== TG 14:0_34:1 ==

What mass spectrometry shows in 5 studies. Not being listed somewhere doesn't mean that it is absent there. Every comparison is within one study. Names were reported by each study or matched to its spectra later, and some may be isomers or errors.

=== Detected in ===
N/TERT-1 cells (Homo sapiens); 1 study
blood serum (Homo sapiens); 1 study
blood plasma (Homo sapiens); 1 study
breast cancer cell lines (Homo sapiens); 1 study
EO771 cells (Mus musculus); 1 study

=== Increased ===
EDTA blood plasma of adults; 6 months after COVID-19 hospitalization vs healthy controls: 1.9-fold (n=28)
EDTA blood plasma of adults; 6-month convalescence vs acute COVID-19: 2.1-fold (n=117)